== Lipid differences between WHO grade III and grade I human meningiomas (positive-mode LC-MS) ==

Meningiomas arise from the meninges and are graded by the World Health Organization as benign (grade I), atypical (grade II) or anaplastic (grade III). Higher grades recur more often and behave more aggressively. Flash-frozen resected tumours of grade III were compared with grade I tumours by untargeted reversed-phase LC-MS lipidomics in positive ion mode.

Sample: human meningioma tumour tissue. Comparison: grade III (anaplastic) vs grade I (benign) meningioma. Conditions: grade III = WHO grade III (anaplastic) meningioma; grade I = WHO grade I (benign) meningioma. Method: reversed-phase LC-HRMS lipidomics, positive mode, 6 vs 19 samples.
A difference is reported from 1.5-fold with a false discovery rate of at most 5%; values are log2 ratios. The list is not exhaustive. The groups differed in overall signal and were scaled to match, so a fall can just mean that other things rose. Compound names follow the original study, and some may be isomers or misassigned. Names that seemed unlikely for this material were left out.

Of 124 compounds compared, 9 were higher and 3 lower in “grade III” than in “grade I”.

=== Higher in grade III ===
Molecule	Log2 fold change	Consistent replicates
CE 18:0	+5.5	6/6
CE 20:3	+2.7	6/6
LPC 14:0	+2.3	6/6
LPC 16:1	+1.5	5/6
LPC O-16:0	+1.4	6/6
PC 14:0_16:0	+1.3	5/6
CAR 16:0	+1.2	6/6
PC 16:0_16:1	+0.9	5/6
LPE 16:0	+0.7	6/6

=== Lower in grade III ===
Molecule	Log2 fold change	Consistent replicates
PE P-18:0/18:1	-1.2	6/6
DG 18:0_20:4	-1.1	6/6
PS 18:0_18:1	-0.6	6/6

Cholesteryl esters rise most in anaplastic tumours, led by CE 18:0, along with several lysophosphatidylcholines, saturated or monounsaturated short-chain PCs such as PC 14:0_16:0, and palmitoylcarnitine. The ethanolamine plasmalogen PE P-18:0/18:1 is lower. The grade III group is small and the tumours are heterogeneous, so the very large cholesteryl ester fold may be driven by a few tumours.